Urinary metabolites in chronic kidney disease versus healthy adults (negative-ion LC-MS)

Urine from patients with chronic kidney disease was compared with urine from healthy volunteers. Samples were profiled by untargeted reversed-phase LC-MS in negative ion mode. Urinary levels reflect both how much of a compound circulates and how well the damaged kidney filters, reabsorbs or secretes it.

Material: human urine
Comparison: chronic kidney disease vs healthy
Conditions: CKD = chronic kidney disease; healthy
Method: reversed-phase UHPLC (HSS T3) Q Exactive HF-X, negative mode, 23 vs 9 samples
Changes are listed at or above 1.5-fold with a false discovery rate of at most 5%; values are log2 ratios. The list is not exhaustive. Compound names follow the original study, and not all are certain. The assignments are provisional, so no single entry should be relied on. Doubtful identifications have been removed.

Of 60 compounds tested, 12 were higher and 8 lower in “CKD” than in “healthy”.

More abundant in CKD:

| molecule | log2 fold change | consistent replicates |
| --- | --- | --- |
| Glucaric acid | +3.7 | 23/23 |
| Citrulline | +3.6 | 18/23 |
| Malic acid | +3.3 | 23/23 |
| Indican | +2.9 | 20/23 |
| Guanidinosuccinic acid | +2.3 | 21/23 |
| 6'-Sialyllactose | +1.7 | 21/23 |
| Aspartic acid | +1.5 | 21/23 |
| Indolelactic acid | +1.1 | 21/23 |
| 4-Hydroxyphenylacetic acid sulfate | +1.1 | 21/23 |
| Vanillic acid glucuronide | +0.9 | 22/23 |
| Hydroxyphenyllactic acid | +0.8 | 23/23 |
| Galactose | +0.7 | 21/23 |

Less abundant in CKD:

| name | log2 fold change | consistent replicates |
| --- | --- | --- |
| Carnosine | -2.9 | 21/23 |
| Pregnanediol 3-O-glucuronide | -2.5 | 23/23 |
| 11-Dehydro-2,3-dinor-TXB2 | -1.8 | 22/23 |
| N-Acetylarginine | -1.7 | 21/23 |
| 11-Dehydro-TXB2 | -1.3 | 20/23 |
| Pro-Hyp | -1.2 | 20/23 |
| 3-Methylhistidine | -1.2 | 20/23 |
| N-Acetylglutamine | -0.8 | 21/23 |

Guanidinosuccinic acid is higher in patients; it is a guanidino compound long associated with uremia. Citrulline, indican and glucaric acid are also higher. Carnosine, 3-methylhistidine, N-acetylarginine and two thromboxane metabolites (11-dehydro-TXB2 and its 2,3-dinor form) are lower. Urine varies in concentration between people, which adds spread to every comparison.